Title: Serum metabolites in people with non-functioning pituitary neuroendocrine tumours and in healthy controls, positive-mode LC-MS

Fasting morning serum was taken before surgery from patients newly diagnosed with non-functioning pituitary neuroendocrine tumours, which are pituitary adenomas that do not secrete excess hormone. It was compared with serum from healthy adults in the same city. Small molecules were profiled by untargeted reverse-phase liquid chromatography–mass spectrometry in positive ion mode, as part of a study linking gut bacteria to the serum metabolome.

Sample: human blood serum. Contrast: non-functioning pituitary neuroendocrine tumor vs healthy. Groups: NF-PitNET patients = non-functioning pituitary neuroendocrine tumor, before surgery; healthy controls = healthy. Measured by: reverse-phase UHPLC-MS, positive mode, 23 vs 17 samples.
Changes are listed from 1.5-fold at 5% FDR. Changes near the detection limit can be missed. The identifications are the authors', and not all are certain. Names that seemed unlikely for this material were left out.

Of 31 compounds tested, 1 was higher and 2 lower in “NF-PitNET patients” than in “healthy controls”.

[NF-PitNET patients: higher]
Indole-3-acetic acid: 3-fold, 23/23 agree.

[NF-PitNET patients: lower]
CAR 6:0: 2.8-fold, 23/23 agree; CAR 2:0: 1.7-fold, 23/23 agree.

Indole-3-acetic acid, a tryptophan breakdown product that gut bacteria make in large part, is higher in the patients. Two short-chain acylcarnitines, hexanoylcarnitine and acetylcarnitine, are lower. The two groups were not matched for sex or body mass index, so some differences may reflect those factors rather than the tumour.